**Plasma metabolites of Holstein dairy cows on the day of calving compared with three weeks before**

Blood plasma was taken from multiparous Holstein cows about 21 days before their expected calving date, before the morning feed, and again on the day of calving within six hours of the first colostrum milking. Plasma was profiled by untargeted hydrophilic-interaction liquid chromatography with negative-mode mass spectrometry. The transition from late pregnancy to early lactation brings a sharp rise in energy demand. Cows meet it partly by mobilizing body fat, which releases non-esterified fatty acids into the blood.

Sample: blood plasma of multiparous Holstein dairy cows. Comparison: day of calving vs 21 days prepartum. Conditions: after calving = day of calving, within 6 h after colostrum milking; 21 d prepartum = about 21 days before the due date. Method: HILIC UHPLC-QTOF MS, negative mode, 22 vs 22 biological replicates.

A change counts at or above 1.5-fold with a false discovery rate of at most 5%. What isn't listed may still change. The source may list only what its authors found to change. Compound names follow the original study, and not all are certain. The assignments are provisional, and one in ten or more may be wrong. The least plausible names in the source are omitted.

Of 23 compounds compared, 6 were higher and 6 lower in “after calving” than in “21 d prepartum”.

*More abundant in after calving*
  Lactose: 14x, 22/22 agree, q=6e-11
  16-Hydroxyhexadecanoic acid: 3.6x, 22/22 agree, q=6e-10
  Oleic acid: 3.3x, 22/22 agree, q=1e-10
  Palmitic acid: 1.9x, 22/22 agree, q=9e-10
  Linoleic acid: 1.9x, 22/22 agree, q=2e-10
  Capric acid: 1.8x, 22/22 agree, q=1e-07

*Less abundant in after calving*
  Tryptophan: 3.3x, 22/22 agree, q=7e-12
  Taurolithocholic acid: 2.9x, 21/22 agree, q=2e-05
  Hydrocinnamic acid: 2.5x, 21/22 agree, q=4e-07
  Catechol: 2.1x, 20/22 agree, q=1e-05
  Valine: 1.8x, 21/22 agree, q=1e-08
  Isoleucine: 1.6x, 21/22 agree, q=7e-07

Long-chain fatty acids (oleic, palmitic, linoleic) are higher on the day of calving, as expected from fat mobilization, and the large rise in lactose fits the onset of milk synthesis. Tryptophan, valine and isoleucine are lower. Only metabolites the authors had already flagged as differing are in this table. The prepartum samples were taken before the morning feed, while the calving samples were timed to colostrum milking instead, so feeding state may differ as well as physiological stage.